# TG 16:0_30:2

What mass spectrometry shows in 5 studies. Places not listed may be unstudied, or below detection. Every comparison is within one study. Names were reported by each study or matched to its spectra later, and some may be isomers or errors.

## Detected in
- 786-O xenograft tumor (Homo sapiens with Mus musculus)	1 study
- blood serum (Homo sapiens)	1 study
- blood plasma (Homo sapiens)	1 study
- breast cancer cell lines (Homo sapiens)	1 study
- EO771 cells (Mus musculus)	1 study

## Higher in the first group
- 6-month convalescence vs acute COVID-19, in EDTA blood plasma of adults: 2.3× (n=117)
- palmitoleic acid (5 µM, 2 days) vs DMSO, in mouse EO771 breast cancer cells: 3.8× (n=3)